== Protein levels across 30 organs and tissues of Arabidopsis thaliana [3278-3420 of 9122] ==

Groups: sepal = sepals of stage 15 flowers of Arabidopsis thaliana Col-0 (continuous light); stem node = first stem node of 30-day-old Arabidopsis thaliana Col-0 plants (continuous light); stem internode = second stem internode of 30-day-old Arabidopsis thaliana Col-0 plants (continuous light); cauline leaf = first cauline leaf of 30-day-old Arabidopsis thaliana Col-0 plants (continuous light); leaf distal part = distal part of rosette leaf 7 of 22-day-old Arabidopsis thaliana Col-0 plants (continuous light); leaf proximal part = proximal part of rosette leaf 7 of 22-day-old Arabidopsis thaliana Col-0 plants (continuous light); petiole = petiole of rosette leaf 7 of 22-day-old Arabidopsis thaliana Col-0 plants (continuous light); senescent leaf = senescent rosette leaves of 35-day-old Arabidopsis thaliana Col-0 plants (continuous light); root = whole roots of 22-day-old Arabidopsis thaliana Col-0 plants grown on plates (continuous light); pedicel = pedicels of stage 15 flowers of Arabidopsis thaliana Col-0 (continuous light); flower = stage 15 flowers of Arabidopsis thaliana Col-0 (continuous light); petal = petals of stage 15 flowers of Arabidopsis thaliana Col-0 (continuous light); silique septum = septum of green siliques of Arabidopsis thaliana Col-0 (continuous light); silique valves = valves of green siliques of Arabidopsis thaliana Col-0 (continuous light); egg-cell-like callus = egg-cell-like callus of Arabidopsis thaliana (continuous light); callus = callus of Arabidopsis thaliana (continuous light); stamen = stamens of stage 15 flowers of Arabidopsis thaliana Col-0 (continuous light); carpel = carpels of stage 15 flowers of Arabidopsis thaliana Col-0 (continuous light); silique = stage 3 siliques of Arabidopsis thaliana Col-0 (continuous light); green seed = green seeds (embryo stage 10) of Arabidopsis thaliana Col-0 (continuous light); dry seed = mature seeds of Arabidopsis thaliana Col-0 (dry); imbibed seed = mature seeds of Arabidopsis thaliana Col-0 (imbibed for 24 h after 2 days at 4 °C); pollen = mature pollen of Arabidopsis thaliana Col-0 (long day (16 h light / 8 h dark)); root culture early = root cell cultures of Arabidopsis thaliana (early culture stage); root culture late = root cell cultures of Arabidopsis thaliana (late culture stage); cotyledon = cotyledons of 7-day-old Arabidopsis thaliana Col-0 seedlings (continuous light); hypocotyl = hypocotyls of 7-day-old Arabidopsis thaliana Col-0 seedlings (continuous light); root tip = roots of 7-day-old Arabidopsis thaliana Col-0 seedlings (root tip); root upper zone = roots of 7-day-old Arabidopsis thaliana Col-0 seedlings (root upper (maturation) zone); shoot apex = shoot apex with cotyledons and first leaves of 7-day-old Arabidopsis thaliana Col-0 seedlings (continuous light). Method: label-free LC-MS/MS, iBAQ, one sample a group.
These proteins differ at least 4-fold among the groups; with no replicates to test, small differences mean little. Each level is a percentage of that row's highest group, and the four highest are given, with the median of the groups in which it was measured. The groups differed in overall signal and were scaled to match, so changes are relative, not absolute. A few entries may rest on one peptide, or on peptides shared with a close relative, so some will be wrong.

  At5g56100 Oleosin [AT5G56100] [imbibed seed (100), dry seed (47), pollen (4), green seed (<1), median of 9 (<1)]
  WLIM1 LIM domain-containing protein WLIM1 [Q94JX5] [stem internode (100), petiole (68), stem node (62), egg-cell-like callus (61), median of 30 (34)]
  At3g29075 Glycine-rich protein [AT3G29075] [pollen (100), root (28), callus (11), stem internode (11), median of 30 (3)]
  RPL35AC Large ribosomal subunit protein eL33y [Q9C912] [root upper zone (100), cotyledon (94), leaf distal part (80), shoot apex (70), median of 29 (16)]
  MAP65-1 65-kDa microtubule-associated protein 1 [Q9FLP0] [egg-cell-like callus (100), carpel (99), silique (85), green seed (83), median of 30 (36)]
  LCB1 Long chain base biosynthesis protein 1 [Q94IB8] [silique septum (100), pollen (98), stamen (50), stem node (48), median of 30 (17)]
  APY2 Apyrase 2 [Q9SPM5] [pollen (100), leaf distal part (58), hypocotyl (47), stem node (37), median of 30 (18)]
  At1g49140 NADH dehydrogenase [ubiquinone] 1 beta subcomplex subunit 10-A [Q9M9B4] [pollen (100), pedicel (53), dry seed (39), stamen (37), median of 30 (10)]
  LHCA5 Photosystem I chlorophyll a/b-binding protein 5, chloroplastic [Q9C639] [cotyledon (100), cauline leaf (79), leaf distal part (40), leaf proximal part (38), median of 23 (6)]
  ERDJ2A DnaJ protein ERDJ2A [Q0WT48] [pollen (100), green seed (49), root upper zone (40), root tip (39), median of 30 (27)]
  SPP1 Probable sucrose-phosphatase 1 [Q9C8J4] [pollen (100), callus (18), root culture early (16), root upper zone (15), median of 25 (<1)]
  At4g33360 Uncharacterized protein At4g33360 [AT4G33360] [root (100), root tip (96), root upper zone (94), leaf proximal part (73), median of 30 (31)]
  At2g43780 At2g43780/F18O19.11 [AT2G43780] [imbibed seed (100), callus (83), root culture early (80), dry seed (73), median of 30 (16)]
  VIPP1 Membrane-associated protein VIPP1, chloroplastic [O80796] [pedicel (100), silique valves (97), leaf distal part (88), cotyledon (75), median of 30 (28)]
  MSI1 Histone-binding protein MSI1 [O22467] [egg-cell-like callus (100), callus (97), carpel (80), petal (74), median of 30 (37)]
  At5g05670 Signal recognition particle receptor subunit beta [AT5G05670] [imbibed seed (100), dry seed (82), leaf proximal part (69), pollen (62), median of 30 (41)]
  At3g53980 (thale cress) hypothetical protein [AT3G53980] [stem internode (100), silique septum (57), stem node (54), pedicel (42), median of 26 (2)]
  GASA11 Gibberellin-regulated protein 11 [F4IQJ4] [pollen (100), stamen (21), root upper zone (8), cauline leaf (7), median of 21 (3)]
  At1g06760 Histone H1.1 [P26568] [dry seed (100), petal (96), carpel (88), root culture early (85), median of 30 (29)]
  At3g59980 (thale cress) hypothetical protein [AT3G59980] [cotyledon (100), cauline leaf (55), leaf distal part (54), shoot apex (44), median of 30 (14)]
  At4g15630 CASP-like protein 1E1 [Q8L8Z1] [silique septum (100), dry seed (77), imbibed seed (60), hypocotyl (60), median of 27 (10)]
  At1g62780 Dimethylallyl, adenosine tRNA methylthiotransferase [AT1G62780] [leaf distal part (100), cotyledon (75), leaf proximal part (51), shoot apex (48), median of 30 (3)]
  At2g40730 CTEXP [AT2G40730] [pollen (100), stamen (37), stem node (36), stem internode (29), median of 30 (17)]
  At4g10050 Protein phosphatase methylesterase 1 [AT4G10050] [pollen (100), senescent leaf (43), stamen (43), egg-cell-like callus (35), median of 30 (13)]
  GER1 GDP-L-fucose synthase 1 [O49213] [leaf proximal part (100), pollen (77), root tip (62), leaf distal part (51), median of 30 (28)]
  CPFTSY Cell division protein FtsY homolog, chloroplastic [O80842] [cauline leaf (100), cotyledon (92), leaf proximal part (70), leaf distal part (69), median of 30 (12)]
  HMGB5 High mobility group B protein 5 [O49597] [dry seed (100), carpel (54), flower (46), imbibed seed (45), median of 30 (14)]
  At1g74260 Probable phosphoribosylformylglycinamidine synthase, chloroplastic/mitochondrial [Q9M8D3] [egg-cell-like callus (100), cotyledon (92), root culture late (74), leaf distal part (73), median of 30 (40)]
  AT1G64370 [stem node (100), stem internode (80), root (28), hypocotyl (25), median of 30 (10)]
  At3g59510 (thale cress) hypothetical protein [AT3G59510] [pollen (100), stamen (16), green seed (2), petal (2), median of 19 (<1)]
  ETFA Electron transfer flavoprotein subunit alpha, mitochondrial [Q9C6I6] [senescent leaf (100), pollen (82), silique septum (68), silique valves (54), median of 30 (31)]
  HPR3 Glyoxylate/hydroxypyruvate reductase HPR3 [Q9LE33] [imbibed seed (100), dry seed (90), green seed (72), silique septum (38), median of 30 (6)]
  CPN60B3 Chaperonin 60 subunit beta 3, chloroplastic [C0Z361] [root culture late (100), root culture early (88), root tip (70), egg-cell-like callus (70), median of 30 (23)]
  At5g24690 Uncharacterized protein At5g24690 [AT5G24690] [cotyledon (100), shoot apex (87), leaf distal part (72), leaf proximal part (59), median of 30 (10)]
  CXE5 Probable carboxylesterase 5 [Q9FX94] [cotyledon (100), root upper zone (100), root (76), shoot apex (64), median of 30 (24)]
  TOC159 Translocase of chloroplast 159, chloroplastic [O81283] [cotyledon (100), shoot apex (96), leaf distal part (84), leaf proximal part (76), median of 30 (27)]
  YCF54 Protein YCF54, chloroplastic [Q9LVM3] [leaf distal part (100), cotyledon (89), petiole (63), leaf proximal part (57), median of 29 (7)]
  CLPR1 ATP-dependent Clp protease proteolytic subunit-related protein 1, chloroplastic [Q9XJ35] [leaf proximal part (100), leaf distal part (86), cauline leaf (85), sepal (68), median of 30 (22)]
  At1g22510 E3 ubiquitin-protein ligase RNF170 [AT1G22510] [dry seed (100), egg-cell-like callus (73), imbibed seed (63), root culture early (56), median of 30 (18)]
  GPT1 Glucose-6-phosphate/phosphate translocator 1, chloroplastic [Q9M5A9] [root (100), root upper zone (79), pollen (73), callus (72), median of 30 (21)]
  At4g14100 Uncharacterized protein At4g14100 [Q67YC9] [imbibed seed (100), silique valves (61), green seed (54), silique septum (54), median of 30 (21)]
  At1g78150 (thale cress) hypothetical protein [AT1G78150] [egg-cell-like callus (100), carpel (57), green seed (53), silique (52), median of 30 (29)]
  OVA9 Glutamine--tRNA ligase, cytoplasmic [Q8W4F3] [green seed (100), imbibed seed (100), pollen (80), egg-cell-like callus (78), median of 30 (42)]
  MENB 1,4-dihydroxy-2-naphthoyl-CoA synthase, peroxisomal [Q8GYN9] [cotyledon (100), leaf distal part (73), shoot apex (59), leaf proximal part (52), median of 30 (5)]
  At4g00580 COP1-interacting protein-like protein [AT4G00580] [egg-cell-like callus (100), cotyledon (1), pollen (<1), hypocotyl (<1), median of 23 (<1)]
  YLS7 Protein YLS7 [Q9FHM0] [leaf proximal part (100), silique valves (13), pollen (11), silique septum (2), median of 26 (<1)]
  At2g23820 5'-deoxynucleotidase [AT2G23820] [pollen (100), dry seed (41), silique valves (30), pedicel (27), median of 30 (13)]
  At1g18060 Uncharacterized protein [AT1G18060] [cotyledon (100), shoot apex (57), leaf proximal part (54), leaf distal part (54), median of 30 (5)]
  At1g06690 Uncharacterized oxidoreductase At1g06690, chloroplastic [Q94A68] [cotyledon (100), cauline leaf (65), shoot apex (62), leaf distal part (54), median of 30 (15)]
  At5g53650 Transmembrane protein [AT5G53650] [pollen (100), egg-cell-like callus (92), root culture early (74), root culture late (72), median of 30 (10)]
  At1g72640 At1g72640 [AT1G72640] [cotyledon (100), cauline leaf (85), leaf proximal part (68), silique valves (50), median of 28 (14)]
  GASA14 Gibberellin-regulated protein 14 [Q9LFR3] [callus (100), stem node (80), hypocotyl (79), stem internode (79), median of 28 (19)]
  ARP4 Actin-related protein 4 [Q84M92] [egg-cell-like callus (100), callus (84), carpel (79), petal (78), median of 30 (44)]
  PRA1B1 PRA1 family protein B1 [Q9LYN0] [imbibed seed (100), dry seed (95), pollen (90), root culture early (81), median of 30 (45)]
  GULLO2 L-gulonolactone oxidase 2 [Q6NQ66] [dry seed (100), imbibed seed (62), root (37), root upper zone (26), median of 27 (<1)]
  At5g51830 Probable fructokinase-7 [Q9FLH8] [root culture early (100), pollen (100), green seed (86), callus (79), median of 30 (42)]
  SKL1 Probable inactive shikimate kinase like 1, chloroplastic [Q9LW20] [cotyledon (100), shoot apex (71), leaf distal part (68), leaf proximal part (60), median of 30 (5)]
  PYD2 Dihydropyrimidinase [Q9FMP3] [senescent leaf (100), stem node (71), silique septum (50), stem internode (49), median of 30 (29)]
  PYRB Aspartate carbamoyltransferase, chloroplastic [P49077] [root culture late (100), egg-cell-like callus (95), dry seed (41), callus (41), median of 30 (23)]
  UGT76E12 Flavonol 3-O-glucosyltransferase UGT76E12 [Q94AB5] [silique valves (100), silique septum (54), dry seed (34), imbibed seed (29), median of 21 (<1)]
  AT5G01970 [pollen (100), stem internode (25), silique (2), stem node (2), median of 28 (<1)]
  At2g18770 Signal recognition particle receptor subunit beta [AT2G18770] [pollen (100), imbibed seed (75), dry seed (61), stamen (51), median of 30 (28)]
  NOP2A 25S rRNA (cytosine-C(5))-methyltransferase NOP2A [Q9FG73] [root culture early (100), root culture late (86), callus (46), root upper zone (37), median of 30 (7)]
  GET3B ATPase GET3B [A1L4Y1] [dry seed (100), cotyledon (80), cauline leaf (66), imbibed seed (59), median of 30 (21)]
  LRK10L-2.6 Protein SUPPRESSOR OF NPR1-1 CONSTITUTIVE 4 [D7SFH9] [leaf proximal part (100), cauline leaf (80), leaf distal part (57), senescent leaf (50), median of 29 (9)]
  At5g45170 Haloacid dehalogenase-like hydrolase (HAD) superfamily protein [AT5G45170] [cauline leaf (100), leaf proximal part (84), sepal (77), leaf distal part (65), median of 30 (21)]
  At1g54500 At1g54500/F20D21_31 [AT1G54500] [cauline leaf (100), cotyledon (85), shoot apex (77), leaf distal part (64), median of 28 (8)]
  FLS5 Probable flavonol synthase 5 [Q9FFQ4] [root upper zone (100), root (79), root tip (67), senescent leaf (2), median of 23 (<1)]
  CLPR2 ATP-dependent Clp protease proteolytic subunit-related protein 2, chloroplastic [Q9XJ36] [leaf proximal part (100), leaf distal part (62), cauline leaf (59), cotyledon (52), median of 30 (13)]
  PK Pyridoxal kinase [Q8W1X2] [senescent leaf (100), pollen (100), cauline leaf (81), leaf distal part (70), median of 30 (35)]
  ORRM2 Organelle RRM domain-containing protein 2, mitochondrial [Q9FIU6] [root culture early (100), egg-cell-like callus (46), root tip (37), root upper zone (34), median of 30 (10)]
  BXL6 Probable beta-D-xylosidase 6 [Q9LXA8] [dry seed (100), senescent leaf (62), imbibed seed (61), leaf proximal part (55), median of 30 (29)]
  At4g32590 2Fe-2S ferredoxin-type domain-containing protein [AT4G32590] [leaf distal part (100), cotyledon (79), cauline leaf (53), sepal (41), median of 30 (12)]
  ARF32 B3 domain-containing protein At3g11580 [Q8RYD3] [stamen (100), carpel (21), silique valves (11), egg-cell-like callus (<1), median of 13 (<1)]
  At5g53850 Probable bifunctional methylthioribulose-1-phosphate dehydratase/enolase-phosphatase E1 [Q9FN41] [cotyledon (100), silique valves (73), cauline leaf (72), root culture early (69), median of 30 (41)]
  CAR9 Protein C2-DOMAIN ABA-RELATED 9 [Q9S7J9] [pollen (100), stamen (14), egg-cell-like callus (3), flower (3), median of 23 (<1)]
  EIF(ISO)4G2 Eukaryotic translation initiation factor isoform 4G-2 [O82233] [pollen (100), root culture early (35), shoot apex (26), cotyledon (25), median of 30 (12)]
  At2g21510 DNAJ heat shock N-terminal domain-containing protein [AT2G21510] [pollen (100), stamen (21), imbibed seed (5), green seed (5), median of 22 (<1)]
  At2g30695 peptidylprolyl isomerase [AT2G30695] [shoot apex (100), cotyledon (91), cauline leaf (78), leaf proximal part (66), median of 30 (11)]
  At4g35500 non-specific serine/threonine protein kinase [AT4G35500] [pollen (100), stamen (15), stem internode (7), leaf proximal part (4), median of 30 (2)]
  UBC4 Ubiquitin-conjugating enzyme E2 4 [P42748] [dry seed (100), leaf proximal part (90), imbibed seed (81), green seed (78), median of 30 (32)]
  CSLE1 Cellulose synthase-like protein E1 [Q8VZK9] [senescent leaf (100), silique valves (69), root culture late (67), root culture early (53), median of 30 (15)]
  HGO Homogentisate 1,2-dioxygenase [Q9ZRA2] [dry seed (100), imbibed seed (94), silique valves (84), senescent leaf (82), median of 30 (16)]
  At1g22200 Endoplasmic reticulum vesicle transporter protein [AT1G22200] [pollen (100), dry seed (51), green seed (39), egg-cell-like callus (30), median of 30 (18)]
  RHD3 Protein ROOT HAIR DEFECTIVE 3 [P93042] [stem internode (100), pollen (91), root tip (86), leaf proximal part (83), median of 30 (47)]
  OBL1 Triacylglycerol lipase OBL1 [F4JFU8] [imbibed seed (100), dry seed (84), green seed (25), root (<1), median of 29 (<1)]
  At5g03345 Membrane magnesium transporter [Q2HIM5] [pollen (100), root tip (53), sepal (43), egg-cell-like callus (42), median of 30 (24)]
  At1g75790 Sks18 [AT1G75790] [pollen (100), stamen (24), leaf distal part (11), petiole (11), median of 30 (1)]
  UKL2 Uridine/cytidine kinase UKL1, chloroplastic [Q9LK34] [pollen (100), root upper zone (69), root culture early (67), root culture late (62), median of 30 (19)]
  At4g36750 Probable NAD(P)H dehydrogenase (quinone) FQR1-like 2 [O23207] [silique valves (100), pollen (82), root culture late (80), silique septum (80), median of 30 (48)]
  ABCG31 ABC transporter G family member 31 [Q7PC88] [pollen (100), stamen (17), green seed (9), imbibed seed (5), median of 29 (<1)]
  UGT84A2 UDP-glycosyltransferase 84A2 [Q9LVF0] [green seed (100), imbibed seed (31), dry seed (25), senescent leaf (23), median of 30 (4)]
  At5g16120 Serine aminopeptidase S33 domain-containing protein [AT5G16120] [leaf distal part (100), leaf proximal part (97), pollen (25), silique valves (13), median of 30 (7)]
  RALFL34 Protein RALF-like 34 [Q9FHA6] [dry seed (100), callus (62), silique valves (48), root culture late (38), median of 29 (15)]
  ISU1 Iron-sulfur cluster assembly protein 1 [O49627] [pollen (100), silique valves (60), dry seed (57), silique septum (56), median of 30 (33)]
  UGT89B1 Flavonol 3-O-glucosyltransferase UGT89B1 [Q9C9B0] [silique valves (100), silique septum (81), egg-cell-like callus (61), imbibed seed (38), median of 30 (10)]
  ycf3 Photosystem I assembly protein Ycf3 [P61843] [leaf distal part (100), cotyledon (80), cauline leaf (78), leaf proximal part (75), median of 26 (11)]
  AAE15 Long-chain-fatty-acid--[acyl-carrier-protein] ligase AEE15, chloroplastic [Q8W471] [silique valves (100), cauline leaf (81), senescent leaf (75), sepal (56), median of 30 (23)]
  AT1G30050 [pollen (100), stamen (16), petal (3), imbibed seed (2), median of 28 (<1)]
  AARE Acylamino-acid-releasing enzyme [Q84LM4] [silique valves (100), silique septum (93), cauline leaf (77), leaf proximal part (70), median of 30 (41)]
  RPS11B Small ribosomal subunit protein uS17y [O65569] [pollen (100), root culture early (92), callus (54), egg-cell-like callus (49), median of 30 (19)]
  ABCC14 ABC transporter C family member 14 [Q9LZJ5] [silique valves (100), sepal (80), imbibed seed (79), dry seed (63), median of 30 (25)]
  At1g63810 Nucleolar protein [AT1G63810] [root culture early (100), root culture late (31), root (19), root tip (15), median of 30 (3)]
  TRPA1 Tryptophan synthase alpha chain [O22765] [root culture late (100), root culture early (88), senescent leaf (43), leaf proximal part (32), median of 30 (16)]
  GLU2 Ferredoxin-dependent glutamate synthase 2, chloroplastic [Q9T0P4] [root culture late (100), root upper zone (90), root (86), green seed (80), median of 30 (34)]
  FDH 3-ketoacyl-CoA synthase 10 [Q570B4] [root culture early (100), green seed (69), shoot apex (59), silique (56), median of 30 (12)]
  SYP32 Syntaxin-32 [Q9LK09] [pollen (100), pedicel (41), stem internode (35), green seed (33), median of 30 (14)]
  PEX3 Pollen-specific leucine-rich repeat extensin-like protein 3 [Q9XIL9] [pollen (100), stamen (17), silique septum (4), flower (3), median of 19 (<1)]
  PPH1 Protein phosphatase 2C 57 [P49599] [cotyledon (100), cauline leaf (97), leaf proximal part (79), leaf distal part (73), median of 29 (6)]
  At5g34940 Heparanase-like protein 3 [Q9FZP1] [dry seed (100), imbibed seed (90), green seed (64), silique valves (53), median of 30 (11)]
  FLXL1 Protein FLX-like 1 [Q93V84] [dry seed (100), imbibed seed (70), green seed (42), carpel (3), median of 29 (<1)]
  TOM6 Mitochondrial import receptor subunit TOM6 homolog [Q9XIA7] [root culture early (100), callus (59), root (56), root tip (49), median of 30 (13)]
  NPF8.2 Protein NRT1/ PTR FAMILY 8.2 [Q9LFB8] [pollen (100), green seed (36), imbibed seed (35), dry seed (26), median of 27 (<1)]
  PUR5 Phosphoribosylformylglycinamidine cyclo-ligase, chloroplastic [Q05728] [root culture early (100), root culture late (93), callus (80), egg-cell-like callus (71), median of 30 (40)]
  At3g50520 Phosphoglycerate mutase-like protein 4 [Q9SCS3] [pollen (100), petiole (32), leaf distal part (32), leaf proximal part (30), median of 30 (17)]
  At5g57120 Srp40 C-terminal domain-containing protein [AT5G57120] [root culture early (100), root tip (53), root culture late (47), root upper zone (41), median of 30 (12)]
  At2g41380 (thale cress) hypothetical protein [AT2G41380] [root culture early (100), silique valves (77), sepal (45), silique septum (44), median of 29 (5)]
  SPP Stromal processing peptidase, chloroplastic [Q9FIH8] [cotyledon (100), leaf distal part (78), leaf proximal part (70), shoot apex (69), median of 30 (14)]
  CCaP3 Cytosolic calcium-binding protein 3 [Q9LX34] [root tip (100), root (48), root upper zone (35), stem internode (7), median of 19 (1)]
  CAND7 Protein CANDIDATE G-PROTEIN COUPLED RECEPTOR 7 [F4JY11] [pollen (100), dry seed (81), stamen (35), hypocotyl (31), median of 30 (19)]
  At5g11340 Acyl-CoA N-acyltransferases (NAT) superfamily protein [AT5G11340] [root culture early (100), root culture late (47), egg-cell-like callus (35), shoot apex (28), median of 30 (14)]
  At2g04570 GDSL esterase/lipase At2g04570 [Q9SJB4] [petal (100), stamen (55), sepal (52), flower (16), median of 29 (2)]
  PDPK1 3-phosphoinositide-dependent protein kinase 1 [Q9XF67] [pollen (100), leaf proximal part (36), stamen (24), stem internode (18), median of 30 (8)]
  CRSP CO(2)-response secreted protease [Q9LNU1] [sepal (100), silique valves (57), silique septum (26), cauline leaf (23), median of 30 (2)]
  INVB Probable alkaline/neutral invertase B [Q9SW48] [pollen (100), root culture late (36), root culture early (34), green seed (25), median of 30 (9)]
  TUBB7 Tubulin beta-7 chain [P29515] [stem internode (100), silique (97), carpel (91), root culture late (90), median of 30 (38)]
  At5g11900 Translation machinery-associated protein 22 [AT5G11900] [root culture early (100), root culture late (48), carpel (42), green seed (41), median of 30 (31)]
  UBC13 Ubiquitin-conjugating enzyme E2 13 [Q42541] [pollen (100), stem node (70), root upper zone (66), egg-cell-like callus (63), median of 30 (35)]
  MSSP3 Monosaccharide-sensing protein 3 [Q9SD00] [pollen (100), stamen (12), petal (2), flower (2), median of 14 (<1)]
  At3g53075 SUEL-type lectin domain-containing protein [AT3G53075] [pollen (100), stamen (20), flower (6), petal (4), median of 10 (<1)]
  APL3 Glucose-1-phosphate adenylyltransferase large subunit 3, chloroplastic [P55231] [pollen (100), silique septum (47), senescent leaf (47), silique valves (42), median of 30 (19)]
  NFYC9 Nuclear transcription factor Y subunit C-9 [Q8L4B2] [dry seed (100), green seed (84), silique (66), imbibed seed (58), median of 30 (22)]
  CAR4 Protein C2-DOMAIN ABA-RELATED 4 [Q9LVH4] [pollen (100), stamen (13), flower (2), petal (1), median of 9 (<1)]
  KIP Protein KINKY POLLEN [Q6IMT0] [pollen (100), stamen (16), cauline leaf (4), flower (2), median of 30 (<1)]
  HSD6 11-beta-hydroxysteroid dehydrogenase-like 6 [Q9LUE4] [imbibed seed (100), dry seed (29), green seed (11), sepal (<1), median of 26 (<1)]
  At5g52190 At5g52190 [AT5G52190] [cauline leaf (100), leaf proximal part (66), leaf distal part (60), petiole (48), median of 28 (15)]
  PER13 Peroxidase 13 [O49293] [dry seed (100), imbibed seed (41), green seed (7), hypocotyl (<1), median of 17 (<1)]
  VAMP726 Putative vesicle-associated membrane protein 726 [Q9MAS5] [pollen (100), leaf proximal part (32), petiole (32), leaf distal part (22), median of 26 (3)]
  SCPL8 Serine carboxypeptidase-like 8 [Q8RUW5] [cauline leaf (100), leaf distal part (94), leaf proximal part (92), cotyledon (69), median of 29 (10)]
  RACK1B Small ribosomal subunit protein RACK1y [Q9C4Z6] [root tip (100), root upper zone (92), pollen (84), root culture early (68), median of 30 (31)]
  TGD2 Protein TRIGALACTOSYLDIACYLGLYCEROL 2, chloroplastic [Q9LTR2] [cauline leaf (100), silique valves (97), silique septum (92), cotyledon (90), median of 30 (43)]
  PMEI6 Pectinesterase inhibitor 6 [O22244] [dry seed (100), imbibed seed (64), silique septum (60), green seed (58), median of 29 (2)]
  NAT6 Nucleobase-ascorbate transporter 6 [Q27GI3] [silique septum (100), silique valves (54), stem internode (32), stamen (31), median of 30 (18)]